S-Methylcysteine

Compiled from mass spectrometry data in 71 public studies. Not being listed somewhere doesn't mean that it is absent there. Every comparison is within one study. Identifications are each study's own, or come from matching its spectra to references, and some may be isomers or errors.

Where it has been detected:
- blood plasma (Homo sapiens); 17 studies
- blood serum (Homo sapiens); 9 studies
- blood serum (Mus musculus); 6 studies
- feces (Homo sapiens); 5 studies
- liver (Mus musculus); 3 studies
- breast milk (Homo sapiens); 2 studies
- gastrocnemius muscle (Mus musculus); 2 studies
- blood plasma (Mus musculus); 2 studies
- quadriceps muscle (Mus musculus); 2 studies
- feces (Mus musculus); 2 studies
- brain (Mus musculus); 2 studies
- leaf (Amaranthus caudatus); 1 study
- leaf (Amaranthus cruentus); 1 study
- leaf (Amaranthus hypochondriacus); 1 study
- taproot (Beta vulgaris); 1 study
- shoot (Brassica napus); 1 study
- HEK293 cells (Homo sapiens); 1 study
- urine (Homo sapiens); 1 study
- bronchial epithelial lining fluid (Homo sapiens); 1 study
- sputum (Homo sapiens); 1 study
- PC-3M cells (Homo sapiens); 1 study
- skin (Homo sapiens); 1 study
- patient-derived xenograft tumor (Homo sapiens with Mus musculus); 1 study
- breast tumor (Homo sapiens); 1 study
- MDA-MB-231 cells (Homo sapiens); 1 study
- pancreas (Homo sapiens); 1 study
- Panc 10.05 cells (Homo sapiens); 1 study
- ISE6 cells (Ixodes scapularis); 1 study
- ISE6 cells (Ixodes scapularis with Anaplasma phagocytophilum); 1 study
- ISE6 cells (Ixodes scapularis with Borrelia burgdorferi); 1 study
- ISE6 cells (Ixodes scapularis with Rickettsia buchneri); 1 study
- promastigotes (Leishmania donovani); 1 study
- seed (Medicago truncatula); 1 study
- hepatocellular carcinoma (Mus musculus); 1 study
- MSIE cells (Mus musculus); 1 study
- epididymal white adipose tissue (Mus musculus); 1 study
- skeletal muscle (Mus musculus); 1 study
- visceral white adipose tissue (Mus musculus); 1 study
- placenta (Mus musculus); 1 study
- fetal serum (Mus musculus); 1 study
- cerebral cortex (Mus musculus); 1 study
- embryonic fibroblasts (Mus musculus); 1 study
- heart (Mus musculus); 1 study
- grain (Oryza sativa); 1 study
- blood serum (Rattus norvegicus); 1 study
- blood serum (Sus scrofa); 1 study
- heart (Sus scrofa); 1 study
- leaf (Vitis vinifera); 1 study

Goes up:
- human blood serum; chronic hepatitis B immune tolerant phase vs healthy: 1.6-fold (n=18)
- human feces; inflammatory bowel disease vs healthy controls: 3.4-fold (n=43)
- resected lung tissue from patients with early-stage lung adenocarcinoma; early-stage lung adenocarcinoma tumour vs paired normal adjacent tissue: 1.6-fold (n=65)
- skeletal muscle of adult male C57BL/6J mice; high-fat diet vs standard diet, NQO1 transgenic: 1.7-fold (n=5)

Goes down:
- fasting blood plasma of adults in an inpatient feeding trial; ultra-processed diet vs unprocessed diet (2 weeks each, crossover): 1.7-fold (n=20)
- serum of Sprague-Dawley rats; podophyllotoxin (20 mg/kg/day) vs control: 4.7-fold (n=7)
- feces of female C57BL/6J mice; antibiotic treatment vs untreated: 1.8-fold (n=8)
- urine (spot and 24-h) of adults in an inpatient feeding trial; ultra-processed diet vs unprocessed diet (2 weeks each, crossover): 2.7-fold (n=20)